Short-chain fatty acids in serum of mice after antibiotic treatment and fecal microbiota transplantation

Mice were given antibiotics for two weeks to deplete their gut bacteria and then received fecal microbiota for two weeks from donor mice, either irradiated (feces collected in the weeks after irradiation) or not irradiated. Blood was taken from the heart two weeks after transplantation, and short-chain fatty acids were quantified in serum by targeted gas chromatography–mass spectrometry against standard curves. These acids are made mainly by gut bacteria fermenting dietary fibre and are studied as messengers along the gut–brain axis. The profile shown pools all recipient mice.

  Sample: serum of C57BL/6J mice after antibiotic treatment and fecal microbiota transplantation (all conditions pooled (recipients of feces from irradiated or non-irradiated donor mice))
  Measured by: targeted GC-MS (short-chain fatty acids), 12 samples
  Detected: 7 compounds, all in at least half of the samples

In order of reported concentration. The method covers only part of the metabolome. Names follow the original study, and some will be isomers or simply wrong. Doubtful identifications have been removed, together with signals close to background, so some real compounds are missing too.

Rank	Molecule
1	Acetic acid
2	Butyric acid
3	Propionic acid
4	Caproic acid
5	Isocaproic acid
6	Valeric acid
7	Isovaleric acid

This fits the textbook picture in which colon cells consume much of the butyrate and the liver takes up most of the propionate, while acetate passes on into the general circulation.